## Metabolites in shoot apical meristems of wild-type male papaya (Carica papaya) line ZH, positive ion mode

Shoot apical meristems from wild-type male (XY) papaya plants of the ZH line were profiled by widely targeted LC-MS/MS in positive ion mode. Male papaya carries CpSVP-Yp, a Y-specific SVP-family gene that the study links to long male peduncles through increased auxin biosynthesis. These plants serve as controls for knockout lines of that gene.

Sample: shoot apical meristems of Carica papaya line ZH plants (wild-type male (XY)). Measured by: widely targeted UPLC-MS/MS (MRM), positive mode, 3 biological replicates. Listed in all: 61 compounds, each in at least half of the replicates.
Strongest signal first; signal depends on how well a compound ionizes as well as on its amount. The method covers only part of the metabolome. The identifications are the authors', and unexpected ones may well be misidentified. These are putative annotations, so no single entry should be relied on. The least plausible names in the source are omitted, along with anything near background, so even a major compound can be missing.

metabolite	detected_in
Arginine	3/3
Adenosine	3/3
LPC 18:2	3/3
Valine	3/3
LPC 16:0	3/3
Isoquercitrin (tentative)	3/3
Pantothenic acid	3/3
Spermine	3/3
Trigonelline	3/3
LPC 18:1	3/3
Pyroglutamic acid	3/3
Pipecolic acid	3/3
trans-4-Hydroxyproline	3/3
Phenylalanine	3/3
Citrulline	3/3
Ala-Leu	3/3
Tyrosine	3/3
Val-Leu	3/3
Proline	3/3
Guanosine	3/3
Methionine sulfoxide	3/3
LPE 18:2	3/3
Histidine	3/3
Val-Phe	3/3
Phe-Ala	3/3
Leu-Leu	3/3
MG 18:2	3/3
LPC 18:3	3/3
Choline	3/3
Phe-Ser	3/3
Methionine	3/3
LPC 18:0	3/3
Pro-Leu	3/3
gamma-Glu-Leu	3/3
5'-Methylthioadenosine	3/3
LPE 16:0	3/3
AMP	3/3
Leu-Phe	3/3
LPE 18:1	3/3
MG 16:0	3/3
Phosphocholine	3/3
Astragalin	3/3
Tyramine	3/3
4-Hydroxycinnamic acid	2/3
LPE 18:3	3/3
Riboflavin	3/3
Spermidine	3/3
Scopolin	3/3
Deoxyadenosine	3/3
Nicotinic acid	3/3
Guanine	3/3
Leu-Arg	3/3
S-Adenosylhomocysteine	3/3
Asp-Phe	3/3
Phe-Phe	3/3
Scopoletin	3/3
IMP	3/3
Pyridoxal	3/3
Deoxycytidine	3/3
Indole-3-acetic acid	3/3
Digalactosyl monoacylglycerol 18:2	3/3

Arginine, adenosine, LPC 18:2 and valine give the strongest signals. Lysophosphatidylcholines, the flavonol glycoside isoquercitrin, pantothenic acid and spermine are also prominent, along with numerous dipeptides. Indole-3-acetic acid is detected at low signal.